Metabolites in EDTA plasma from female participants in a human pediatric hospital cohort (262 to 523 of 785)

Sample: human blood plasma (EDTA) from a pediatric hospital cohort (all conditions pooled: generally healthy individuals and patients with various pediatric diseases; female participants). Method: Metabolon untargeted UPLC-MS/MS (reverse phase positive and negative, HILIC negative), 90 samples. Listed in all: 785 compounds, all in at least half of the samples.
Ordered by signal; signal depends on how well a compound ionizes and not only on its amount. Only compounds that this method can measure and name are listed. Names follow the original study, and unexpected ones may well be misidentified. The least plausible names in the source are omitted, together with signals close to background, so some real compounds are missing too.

262. PE 16:0_22:6
263. 2,6-Dihydroxybenzoic acid
264. Glycocholenic acid sulfate
265. Glycerophosphoethanolamine
266. FA 10:1
267. Succinic acid
268. LPC P-16:0
269. LPI 20:4
270. EPA
271. Glucuronic acid
272. 7-Methylguanine
273. Acetylglycine
274. 3,4-Dihydroxybutyric acid
275. 4-Vinylphenol sulfate
276. Nicotinamide  seen in 89 of 90
277. Pregnenediol sulfate  seen in 89 of 90
278. Imidazolelactic acid
279. 3-Hydroxy-3-methylglutaric acid
280. 2-Oxoglutaramic acid
281. Pregnenetriol disulfate  seen in 89 of 90
282. FA 14:2
283. 4-Acetamidobutanoic acid
284. CAR 14:1
285. LPC 18:3
286. Mannose
287. CAR 18:0
288. CAR 12:0
289. Deoxycholic acid  seen in 67 of 90
290. CMPF  seen in 89 of 90
291. Urocanic acid
292. Nonanoic acid
293. Epiandrosterone sulfate  seen in 84 of 90
294. Pantothenic acid
295. Ascorbic acid 3-sulfate
296. S1P
297. 1-Methyladenosine
298. LPI 18:0
299. LacCer 18:1;O2/24:1
300. Cer 18:1;O2/18:0
301. Cysteinylglycine disulfide
302. FA 16:2
303. 1-Methylnicotinamide
304. FA 22:1
305. beta-Cryptoxanthin  seen in 89 of 90
306. N-Acetylarginine
307. Sulfolithocholylglycine
308. Methylmalonic acid  seen in 81 of 90
309. N-Methylpipecolic acid
310. LPI 18:2
311. N-Acetylputrescine
312. PI 16:0_20:4
313. SM 18:0;O2/14:0
314. Glycerol
315. Cys-Gly
316. Ergothioneine  seen in 89 of 90
317. Indole-3-carboxaldehyde
318. FA 11:1
319. PS 18:0_18:1
320. 2-Oxoarginine
321. 5-Acetylamino-6-amino-3-methyluracil  seen in 73 of 90
322. Salicylic acid
323. 7alpha-Hydroxy-3-oxo-4-cholestenoic acid
324. SM 18:1;O2/16:0;O
325. Pentonic acid  seen in 89 of 90
326. Nonadecanoic acid
327. 1-Pyrroline-5-carboxylic acid  seen in 88 of 90
328. gamma-Glu-Thr
329. Methionine sulfone
330. gamma-Glu-Lys
331. Cysteine-glutathione disulfide  seen in 89 of 90
332. HexCer 16:1;O2/24:1 or HexCer 18:1;O2/22:1
333. Heme  seen in 88 of 90
334. CAR 14:0
335. Pi-Methylimidazoleacetic acid  seen in 89 of 90
336. PI 16:0_18:2  seen in 83 of 90
337. Galactonic acid  seen in 76 of 90
338. PI 16:0_18:1  seen in 89 of 90
339. 16alpha-Hydroxy-DHEA 3-sulfate  seen in 86 of 90
340. Biliverdin
341. Dihydrouridine
342. Arabitol or Xylitol
343. Theophylline  seen in 75 of 90
344. Pregnenetriol sulfate  seen in 86 of 90
345. CAR 6:0
346. CAR 11:1
347. Taurochenodeoxycholic acid  seen in 88 of 90
348. 3-Methylhistidine  seen in 87 of 90
349. Glutarylcarnitine
350. FA 20:1;DC
351. Glycoursodeoxycholic acid  seen in 87 of 90
352. 4-Hydroxychlorothalonil
353. 1-Methyl-4-imidazoleacetic acid  seen in 89 of 90
354. DG 18:2_18:3
355. gamma-Glu-Val
356. CAR 16:1
357. Hydroxy-CMPF  seen in 89 of 90
358. Indole-3-acetic acid
359. FA 12:2
360. N-Acetylthreonine
361. CAR 4:0;OH
362. N-Acetylaspartic acid
363. N-Acetylneuraminic acid
364. 2,3-Dihydroxy-5-methylthio-4-pentenoic acid
365. Orotic acid
366. 5alpha-Androstane-3beta,17beta-diol disulfate  seen in 82 of 90
367. 4-Pyridoxic acid
368. LPI 18:1
369. Leu-Ala  seen in 87 of 90
370. 13-HODE or 9-HODE
371. HexCer 18:1;O2/18:0
372. Androstenediol monosulfate  seen in 78 of 90
373. 5-Hydroxylysine
374. Methyl 4-hydroxybenzoate sulfate  seen in 85 of 90
375. 5alpha-Pregnane-3beta,20alpha-diol disulfate  seen in 85 of 90
376. N1-Acetylspermidine or N8-Acetylspermidine
377. PC P-16:0/16:1
378. 3-Phosphoglyceric acid
379. PI 18:0_18:1  seen in 87 of 90
380. Indole-3-propionic acid  seen in 78 of 90
381. 3-Amino-2-piperidone
382. CAR 24:0
383. 3-Hydroxybutyrylglycine
384. N-Formylmethionine
385. 3-Hydroxyisovaleric acid
386. Hydroxyasparagine
387. Tartronic acid  seen in 86 of 90
388. SM 38:3;O2
389. Fumaric acid
390. 2-Aminoheptanoic acid
391. 4-Guanidinobutanoic acid
392. Taurocholenate sulfate
393. 3-Methylxanthine  seen in 73 of 90
394. Cer 18:0;O2/16:0
395. Caproic acid  seen in 84 of 90
396. 2-Hydroxydecanoic acid
397. CAR 26:0
398. 3beta-Hydroxy-5-cholestenoic acid
399. DG 16:0_18:1  seen in 88 of 90
400. SM 31:1;O2
401. Maleic acid  seen in 88 of 90
402. Cer 40:2;O2  seen in 87 of 90
403. 2-Oxobutanoic acid  seen in 79 of 90
404. Tridecenedioic acid
405. Linoleoylcholine  seen in 86 of 90
406. DG 16:0_20:4  seen in 84 of 90
407. 7-Methylxanthine  seen in 78 of 90
408. Octadecadienedioic acid
409. CAR 10:0;OH
410. 2,3-Dihydroxyisovaleric acid
411. S-Sulfocysteine
412. Glycochenodeoxycholic acid 3-sulfate  seen in 89 of 90
413. 9-Hydroxystearic acid  seen in 88 of 90
414. Eicosanedioic acid
415. Isoursodeoxycholic acid  seen in 88 of 90
416. Stearidonic acid  seen in 89 of 90
417. gamma-Glu-Cit  seen in 89 of 90
418. 3-Methylglutaconic acid
419. Pyridoxal  seen in 89 of 90
420. 16-Hydroxyhexadecanoic acid
421. Ectoine  seen in 87 of 90
422. Phenyllactic acid
423. Glycodeoxycholic acid 3-sulfate  seen in 77 of 90
424. PC 16:1_18:3  seen in 86 of 90
425. gamma-Glu-Met
426. 3-Hydroxypyridine sulfate  seen in 87 of 90
427. Cortisol  seen in 85 of 90
428. Formiminoglutamic acid  seen in 89 of 90
429. Hydroxytrimethyllysine  seen in 89 of 90
430. LPE P-18:0
431. DG 16:1_20:4  seen in 73 of 90
432. 3-Hydroxystachydrine  seen in 63 of 90
433. PE 18:2_18:2  seen in 89 of 90
434. Palmitoylethanolamide
435. 1-Ribosylimidazoleacetic acid
436. Palmitoylcholine  seen in 85 of 90
437. 1-Methylinosine
438. Ascorbic acid 2-sulfate
439. Sphingosine
440. 2-Oxooctanoic acid
441. N4-Acetylcytidine
442. Guaiacol sulfate
443. DG 34:3  seen in 83 of 90
444. gamma-Glu-Tyr
445. CAR 26:1
446. Thymol sulfate  seen in 83 of 90
447. LacCer 18:1;O2/22:0
448. LPE P-16:0
449. Perfluorooctanesulfonic acid
450. 21-Hydroxypregnenolone disulfate  seen in 86 of 90
451. Pro-Gly  seen in 85 of 90
452. 3-Hydroxymyristic acid
453. Succinylcarnitine  seen in 89 of 90
454. SM 33:2;O2  seen in 89 of 90
455. LPI 16:0  seen in 89 of 90
456. 4-Allylphenol sulfate  seen in 88 of 90
457. CAR 18:3  seen in 82 of 90
458. Argininic acid  seen in 79 of 90
459. 5'-Methylthioadenosine  seen in 88 of 90
460. 3-Methylcatechol sulfate  seen in 87 of 90
461. N-Acetylproline  seen in 89 of 90
462. Taurolithocholic acid 3-sulfate  seen in 80 of 90
463. Pregnenolone sulfate  seen in 84 of 90
464. Glycochenodeoxycholic acid  seen in 89 of 90
465. gamma-Glu-Leu
466. 3-Hydroxydecanoic acid
467. Paraxanthine  seen in 70 of 90
468. 3-Methoxytyrosine
469. O-Sulfotyrosine
470. 2'-O-Methylcytidine  seen in 71 of 90
471. 6-Bromotryptophan
472. 5-Methyluridine
473. 6-Hydroxyindole sulfate  seen in 87 of 90
474. N-Acetylglutamic acid
475. DG 18:0_20:4  seen in 83 of 90
476. 2-Hydroxyphenylacetic acid  seen in 66 of 90
477. gamma-CEHC
478. N2,N2-Dimethylguanosine
479. 1,2,3-Benzenetriol sulfate  seen in 88 of 90
480. Cer 18:2;O2/16:0
481. Erythritol  seen in 89 of 90
482. Inosine  seen in 88 of 90
483. Taurodeoxycholic acid  seen in 63 of 90
484. FA 22:2
485. N2-Acetyl-N6-methyllysine  seen in 85 of 90
486. Taurocholic acid  seen in 86 of 90
487. Arachidonoylcholine  seen in 79 of 90
488. DG 16:1_18:2  seen in 85 of 90
489. CAR 20:4
490. 1-Methylxanthine  seen in 58 of 90
491. Quinolinic acid
492. Benzoic acid  seen in 87 of 90
493. Hexadecanedioic acid
494. Cholest-4-en-3-one
495. N5-Acetylornithine
496. gamma-Glu-Glu  seen in 89 of 90
497. 3-Hydroxy-2-ethylpropionic acid
498. MG 16:1  seen in 87 of 90
499. Thyroxine
500. Glutaric acid  seen in 88 of 90
501. 3-Hydroxyoctanoic acid
502. 3-Hydroxydodecanoic acid
503. Dodecanedioic acid
504. 3-Methylglutarylcarnitine  seen in 89 of 90
505. 4-Ethylphenyl sulfate  seen in 89 of 90
506. Picolinic acid  seen in 81 of 90
507. Imidazolepropionic acid  seen in 89 of 90
508. Methylsuccinic acid  seen in 88 of 90
509. 4-Hydroxyphenylpyruvic acid
510. 2-Hydroxyisocaproic acid
511. Cholic acid  seen in 89 of 90
512. Cer 18:2;O2/18:0  seen in 87 of 90
513. 4-Hydroxyhippuric acid
514. N-Acetylmethionine
515. Campesterol  seen in 87 of 90
516. 3-Hydroxyhippuric acid  seen in 82 of 90
517. Tetradecanedioic acid
518. Decadienedioic acid  seen in 76 of 90
519. N-Acetylglucosamine or N-Acetylgalactosamine  seen in 87 of 90
520. FA 16:1;DC
521. Serotonin  seen in 71 of 90
522. CAR 6:0;DC
523. Oleoylcholine  seen in 77 of 90